Title: Metabolites in rumen fluid of long-lived, low-yielding dairy cows (positive-ion LC-MS)

Here, rumen fluid collected by oral stomach tube from long-lived dairy cows with persistently low milk yield was filtered and profiled by untargeted reverse-phase LC-MS in positive ion mode. Rumen microbes ferment plant feed and degrade dietary protein into peptides, amino acids and amines.

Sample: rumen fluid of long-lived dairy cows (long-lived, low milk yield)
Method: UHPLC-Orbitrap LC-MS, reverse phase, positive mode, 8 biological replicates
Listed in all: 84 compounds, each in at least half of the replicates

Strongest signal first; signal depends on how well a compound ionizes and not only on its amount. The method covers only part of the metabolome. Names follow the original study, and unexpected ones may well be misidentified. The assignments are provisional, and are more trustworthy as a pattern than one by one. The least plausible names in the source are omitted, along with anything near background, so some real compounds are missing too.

LPE 16:0
Leu-Pro
Spermidine
Guanine
LPC 16:0
Deoxyadenosine
Choline
N-Acetylproline
Pantothenic acid
Sphinganine
Tryptophan
LPC 18:2
LPC 18:1
LPE 18:1
Proline
Pipecolic acid
Thymine
Val-Pro
Cytosine
Tyrosine
Nicotinic acid
Riboflavin
Gly-Leu
Urocanic acid
N1-Acetylspermidine
Ile-Val
Methionine
GMP
Phenethylamine
N-Acetylmuramic acid
Tyr-Pro
Uracil
Glu-Leu
Tryptamine
Adenine
Glutamic acid
Asp-Leu
Gly-Phe
Enterolactone
LPC 18:3
Phe-Pro
Xanthine
Val-Leu
Met-Pro
Gln-Ile
Phenylacetylglycine
Ile-Ala
LPC 14:0
Trigonelline
Glu-Phe
Ala-Leu
Putrescine
LPC 15:0
LPC 18:0
Leu-Gly
CAR 3:0
Lumichrome
Carnitine
Xanthurenic acid
Histamine
Arginine
CAR 4:0
Citrulline
Daidzein
N-Acetylputrescine
CAR 2:0
N-Acetylcadaverine
Biotin
N-Acetylhistamine
Tyramine
Cadaverine
LPC 16:1
LPC 17:0
Kynurenine
Nicotinamide
5,6-Dimethylbenzimidazole
Ornithine
Pro-Hyp
Histidine
Guanidoacetic acid
Glutamine
Syringic acid
Glu-Ser
Trimethylamine N-oxide

Lysophospholipids, proline-containing dipeptides such as Leu-Pro and Val-Pro, and the polyamine spermidine rank high, reflecting microbial membrane turnover and protein degradation. Nucleobases and deoxyadenosine point to microbial nucleic acid breakdown, and pantothenic acid and riboflavin are vitamins synthesized by rumen microbes.